**Blood plasma small molecules in elderly versus young adult humans, HILIC LC-MS positive mode**

Plasma from healthy elderly donors (around 81 years old) was compared with plasma from young adults (around 29 years old). It was obtained by a gentle spin of heparinized blood, quenched in cold methanol and profiled by hydrophilic-interaction LC-MS in positive ion mode. Carnosine is a histidine-containing dipeptide with antioxidant and buffering roles. Glutathione disulfide is the oxidized form of the cellular antioxidant glutathione.

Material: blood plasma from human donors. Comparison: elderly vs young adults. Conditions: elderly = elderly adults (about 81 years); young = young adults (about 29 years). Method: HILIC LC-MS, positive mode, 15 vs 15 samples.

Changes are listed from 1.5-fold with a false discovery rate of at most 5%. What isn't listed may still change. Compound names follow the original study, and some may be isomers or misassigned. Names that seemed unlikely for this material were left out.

Of 68 compounds tested, 2 were higher and 4 lower in “elderly” than in “young”.

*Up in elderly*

| Compound | Fold change | Replicates agreeing | q |
| --- | --- | --- | --- |
| N-Acetylarginine | 2-fold | 12/15 | 0.002 |
| N2-Acetyllysine | 2-fold | 14/15 | 0.002 |

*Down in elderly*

| Name | Fold change | Replicates agreeing | q |
| --- | --- | --- | --- |
| N-Acetylcarnosine | 3.1-fold | 15/15 | 8e-05 |
| Glutathione disulfide | 2.3-fold | 14/15 | 0.0007 |
| CDP-choline | 2-fold | 13/15 | 0.01 |
| Carnosine | 1.8-fold | 15/15 | 0.02 |

In the elderly, N-acetylarginine and N2-acetyllysine are higher, while carnosine, N-acetylcarnosine and glutathione disulfide are lower. This fits a decline in antioxidant-related dipeptides with age. The acetyl-lysine signal may not reliably tell the N2 and N6 isomers apart.